Title: Positive-mode metabolites in rumen fluid of Holstein cows at calving

Rumen fluid was collected by oral stomach tube on the day of calving from Holstein dairy cows fed a basal total mixed ration without supplemental chromium. Extracts were profiled by untargeted reverse-phase LC-MS/MS in positive ion mode, which favours amines, amino acids, nucleobases and related compounds. The profile reflects both feed components and the products of the rumen microbial community.

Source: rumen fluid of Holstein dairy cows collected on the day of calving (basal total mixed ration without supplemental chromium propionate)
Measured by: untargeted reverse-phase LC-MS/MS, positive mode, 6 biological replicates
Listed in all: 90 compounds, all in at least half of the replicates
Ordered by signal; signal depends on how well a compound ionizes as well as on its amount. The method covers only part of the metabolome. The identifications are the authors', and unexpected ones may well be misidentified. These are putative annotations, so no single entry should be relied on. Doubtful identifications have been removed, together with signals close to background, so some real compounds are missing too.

rank	metabolite
1	5-Aminopentanoic acid
2	Thymine
3	Hypoxanthine
4	Pipecolic acid
5	Tyrosine
6	Nicotinic acid
7	Uracil
8	Xanthine
9	Methionine
10	Proline
11	Tyramine
12	Stachydrine
13	Tryptophan
14	Leu-Pro
15	Urocanic acid
16	Spermidine
17	Maltose
18	N-Acetylcadaverine
19	GABA
20	Inosine
21	Pantothenic acid
22	Choline
23	Val-Pro
24	N-Acetylhistamine
25	Gly-Leu
26	Betaine
27	Phenylalanine
28	Pyridoxine
29	Histamine
30	Dihydroferulic acid
31	Glutamic acid
32	Ala-Pro
33	4-Hydroxybenzaldehyde
34	Guanine
35	Cytosine
36	Gly-Pro
37	3-Methyl-2-oxobutanoic acid
38	Gly-Val
39	Daidzein
40	N6-Acetyllysine
41	Pro-Leu
42	Arginine
43	Deoxyadenosine
44	Lysine
45	Leu-Ala
46	Tryptamine
47	Citrulline
48	Ketoleucine
49	Creatinine
50	Indolelactic acid
51	1-Methylguanine
52	Trigonelline
53	Equol
54	Asp-Phe
55	N-Acetylphenylalanine
56	Thr-Leu
57	CAR 3:0
58	Gly-Phe
59	Gly-Tyr
60	N6,N6,N6-Trimethyllysine
61	2-Aminoadipic acid
62	LPE 16:0
63	Threonine
64	Cyclo(Pro-Tyr)
65	N-Acetylornithine
66	Histidine
67	Creatine
68	N-Acetylarginine
69	CAR 2:0
70	Val-Phe
71	Riboflavin
72	CAR 4:0
73	Cytidine
74	Glycerol 3-phosphate
75	Ferulic acid
76	Ala-Tyr
77	Adenosine
78	Methionine sulfoxide
79	5'-Methylthioadenosine
80	Phosphoethanolamine
81	Deoxycytidine
82	N-Acetylmethionine
83	LPC 16:0
84	LPC 18:0
85	CMP
86	Cadaverine
87	Ala-Leu
88	Phe-Phe
89	UMP
90	LPC 18:2

5-Aminopentanoic acid, a bacterial breakdown product of lysine and proline, ranks highest. Nucleobases such as thymine, hypoxanthine, uracil and xanthine are also prominent, consistent with turnover of microbial nucleic acids. The soy isoflavone daidzein is present together with equol, which gut microbes make from daidzein.